# Metabolites detected in human THLE-2 liver epithelial cells by reverse-phase targeted LC-MS/MS

The human liver epithelial line THLE-2, immortalized with SV40 large T antigen, was cultured untreated, with the hepatotoxin carbon tetrachloride (CCl4), or with CCl4 plus exosomes released by human umbilical cord mesenchymal stem cells. All conditions are pooled in this list. CCl4 injures liver cells after cytochrome P450 enzymes convert it to a free radical that attacks membrane lipids. This panel uses a reverse-phase (T3) column.

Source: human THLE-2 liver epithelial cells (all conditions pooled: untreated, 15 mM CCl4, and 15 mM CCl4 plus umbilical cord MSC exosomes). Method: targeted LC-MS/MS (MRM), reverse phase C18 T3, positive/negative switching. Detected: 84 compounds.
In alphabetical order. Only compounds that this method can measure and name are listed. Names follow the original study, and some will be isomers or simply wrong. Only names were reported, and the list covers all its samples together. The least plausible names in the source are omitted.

• 1-Methylnicotinamide
• 2-Methylbutyrylcarnitine
• 2-Phosphoglyceric acid
• 3-Hydroxy-3-methylglutaric acid
• 3-Hydroxyanthranilic acid
• 3-Hydroxybutyric acid
• 4-Hydroxyphenylpyruvic acid
• 5'-Methylthioadenosine
• 6-Phosphogluconic acid
• Adenosine
• Ala-Phe
• Ala-Pro
• Asp-Leu
• Asp-Phe
• cAMP
• CAR 10:0
• CAR 12:0
• CAR 14:0
• CAR 16:0
• CAR 18:0
• CAR 18:1
• CAR 20:4
• CAR 4:0
• CAR 5:0
• CAR 6:0
• CAR 8:0
• Citric acid
• dAMP
• Dephospho-CoA
• Dihomo-gamma-linolenic acid
• Dimethylarginine
• Docosahexaenoic acid
• dTMP
• EPA
• FAD
• Folic acid
• Fumaric acid
• gamma-Glu-Cys
• gamma-Glu-Leu
• Glutaric acid
• Gly-Ile
• Gly-Phe
• Gly-Trp
• Gly-Tyr
• Gly-Val
• Guanine
• Histidine
• Hypoxanthine
• Inosine
• Isoleucine
• Ketoleucine
• Kynurenic acid
• Kynurenine
• Lactic acid
• Lauric acid
• Leucine
• LPC 14:0
• LPC 16:0
• LPC 16:1
• LPC 18:1
• LPC 22:6
• LPC O-16:0
• LPE 16:0
• LPE 18:0
• Methionine
• Methylmalonic acid
• myo-Inositol
• Myristic acid
• N-Acetylalanine
• Nicotinamide
• Pantothenic acid
• Phenylalanine
• Putrescine
• Pyridoxine
• Pyroglutamic acid
• Riboflavin
• S-Adenosylhomocysteine
• Spermidine
• Sphinganine
• Succinic acid
• Thymidine
• Tryptophan
• Tyrosine
• Xanthosine

A series of acylcarnitines from CAR 4:0 to CAR 20:4 was detected. Lysophosphatidylcholines and lysophosphatidylethanolamines, TCA cycle acids (citric, fumaric, succinic) and kynurenine pathway intermediates (kynurenine, kynurenic acid, 3-hydroxyanthranilic acid) also appear. Some vitamins such as folic acid and pyridoxine are also culture medium ingredients.